Phenolic metabolites detected in dried leaves of Matricaria chamomilla (chamomile)

Leaves of German chamomile, Matricaria chamomilla (Asteraceae), were air-dried, extracted with aqueous ethanol and defatted with hexane. The extract was profiled by liquid chromatography with high-resolution Orbitrap mass spectrometry as part of a screen for inhibitors of Leishmania major dihydroorotate dehydrogenase, an enzyme of pyrimidine synthesis. Names were assigned against an in-house Asteraceae library and are mostly tentative.

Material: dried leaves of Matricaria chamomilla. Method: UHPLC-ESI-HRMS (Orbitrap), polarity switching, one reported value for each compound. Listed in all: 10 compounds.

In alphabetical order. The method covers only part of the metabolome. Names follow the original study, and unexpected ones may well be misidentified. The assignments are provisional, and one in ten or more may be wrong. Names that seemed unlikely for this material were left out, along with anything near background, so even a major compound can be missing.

- 1,5-Dicaffeoylquinic acid
- 5-O-Feruloylquinic acid
- Apigenin
- Apigenin 7-glucoside
- Astragalin
- Cryptochlorogenic acid
- Ferulic acid
- Luteolin
- Methyl 5-O-caffeoylquinate
- Quinic acid

Apigenin and apigenin 7-glucoside, flavones long associated with chamomile, are detected together with luteolin and a series of caffeoyl and feruloyl quinic acid esters.